Ile-Gly

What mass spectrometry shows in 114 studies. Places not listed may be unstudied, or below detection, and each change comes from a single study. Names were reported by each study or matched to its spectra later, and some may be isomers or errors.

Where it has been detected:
  feces (Mus musculus) — 14 studies
  blood plasma (Homo sapiens) — 10 studies
  feces (Homo sapiens) — 7 studies
  liver (Mus musculus) — 7 studies
  blood serum (Homo sapiens) — 3 studies
  colon contents (Mus musculus) — 3 studies
  leaf (Arabidopsis thaliana) — 2 studies
  rumen fluid (Bos taurus) — 2 studies
  leaf (Camellia sinensis) — 2 studies
  HEK293 cells (Homo sapiens) — 2 studies
  saliva (Homo sapiens) — 2 studies
  cecal contents (Mus musculus) — 2 studies
  quadriceps muscle (Mus musculus) — 2 studies
  brain (Mus musculus) — 2 studies
  feces (Rattus norvegicus) — 2 studies
  cecal content (Rattus norvegicus) — 2 studies
  intestinal contents (Acrossocheilus fasciatus) — 1 study
  cultured cells (Alexandrium pacificum) — 1 study
  seed (Amaranthus caudatus) — 1 study
  leaf (Amaranthus cruentus) — 1 study
  seed (Amaranthus cruentus) — 1 study
  leaf (Amaranthus hypochondriacus) — 1 study
  seed (Amaranthus hypochondriacus) — 1 study
  leaf (Arabidopsis thaliana with Botrytis cinerea) — 1 study
  leaf (Arabidopsis thaliana with Pseudomonas syringae) — 1 study
  fruiting body (Auricularia heimuer) — 1 study
  leaf (Avena sativa) — 1 study
  cultured cells (Bacillus siamensis) — 1 study
  taproot (Beta vulgaris) — 1 study
  midgut (Bombyx mori) — 1 study
  skeletal muscle (Capra hircus) — 1 study
  feces (Felis catus) — 1 study
  cecal contents (Gallus gallus) — 1 study
  subcutaneous adipose tissue (Gallus gallus domesticus) — 1 study
  cultured cells (Helicobacter pylori) — 1 study
  colostrum (Homo sapiens) — 1 study
  skin fibroblasts (Homo sapiens) — 1 study
  bronchial epithelial lining fluid (Homo sapiens) — 1 study
  nasal lavage fluid (Homo sapiens) — 1 study
  sputum (Homo sapiens) — 1 study
  Ramos cells (Homo sapiens) — 1 study
  PC-3M cells (Homo sapiens) — 1 study
  skin (Homo sapiens) — 1 study
  patient-derived xenograft tumor (Homo sapiens with Mus musculus) — 1 study
  breast tumor (Homo sapiens) — 1 study
  leukocytes (Homo sapiens) — 1 study
  MCF-7 cells (Homo sapiens) — 1 study
  MDA-MB-231 cells (Homo sapiens) — 1 study
  glioblastoma xenograft (Homo sapiens with Mus musculus) — 1 study
  colorectum (Homo sapiens) — 1 study
  Panc 10.05 cells (Homo sapiens) — 1 study
  ISE6 cells (Ixodes scapularis) — 1 study
  ISE6 cells (Ixodes scapularis with Anaplasma phagocytophilum) — 1 study
  ISE6 cells (Ixodes scapularis with Borrelia burgdorferi) — 1 study
  ISE6 cells (Ixodes scapularis with Rickettsia buchneri) — 1 study
  seed (Medicago truncatula) — 1 study
  tumor-associated macrophages (Mus musculus) — 1 study
  feces (Mus musculus with Saccharomyces boulardii) — 1 study
  gastrocnemius muscle (Mus musculus) — 1 study
  blood serum (Mus musculus) — 1 study
  intestine (Mus musculus) — 1 study
  colon (Mus musculus) — 1 study
  lung (Mus musculus) — 1 study
  NIH-3T3 cells (Mus musculus) — 1 study
  skeletal muscle (Mus musculus) — 1 study
  embryonic stem cells (Mus musculus) — 1 study
  prostate (Mus musculus) — 1 study
  placenta (Mus musculus) — 1 study
  cerebral cortex (Mus musculus) — 1 study
  embryonic fibroblasts (Mus musculus) — 1 study
  striatum (Mus musculus) — 1 study
  heart (Mus musculus) — 1 study
  seedling shoot (Oryza sativa) — 1 study
  rumen fluid (Ovis aries) — 1 study
  hemolymph (Plagiodera versicolora) — 1 study
  cultured cells (Proteus mirabilis) — 1 study
  blood serum (Rattus norvegicus) — 1 study
  cultured cells (Saccharomyces cerevisiae) — 1 study
  shoot (Secale cereale) — 1 study
  liver (Silurus meridionalis) — 1 study
  intestinal contents (Siniperca chuatsi) — 1 study
  fruit (Solanum lycopersicum) — 1 study
  cultured cells (Staphylococcus aureus) — 1 study
  cultured cells (Streptomyces ambofaciens) — 1 study
  blood serum (Sus scrofa) — 1 study
  heart (Sus scrofa) — 1 study
  cultured cells (Trichosporon asahii) — 1 study

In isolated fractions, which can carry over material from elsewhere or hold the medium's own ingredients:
  cultured cells, culture medium (Enterococcus faecalis) — 1 study
  cultured cells, culture medium (Enterococcus faecium) — 1 study
  cultured cells, culture medium (Morganella morganii) — 1 study
  cultured cells, culture medium (Proteus mirabilis) — 1 study
  cultured cells, culture medium (Providencia stuartii) — 1 study

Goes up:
  Pkm2 knockout (4-hydroxytamoxifen-induced Cre-ER) vs wild type [immortalized mouse embryonic fibroblasts (Pkm2 floxed, Cre-ER)]: 1.9x (n=4)
  high-fat diet vs control diet [feces of mice]: 3x (n=3)

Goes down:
  Sphingomonas paucimobilis-conditioned vs uninoculated LB medium [LB broth culture supernatant for Sphingomonas paucimobilis]: 5.1x (n=3)
  cefaclor exposure vs no antibiotic [feces of male C57BL/6J mice]: 1.6x (n=10)
  KMT9α siRNA knockdown vs control siRNA (72 h) [human PC-3M prostate cancer cells]: 3.7x (n=6)
  acute wound edge day 1 vs unwounded skin [skin biopsies from the lower leg of older human adults]: 2.1x (n=13)
  acute wound edge day 7 vs unwounded skin [skin biopsies from the lower leg of older human adults]: 2.7x (n=13)
  chronic venous ulcer edge vs unwounded skin [skin biopsies from the lower leg of older human adults]: 2.4x (n=9)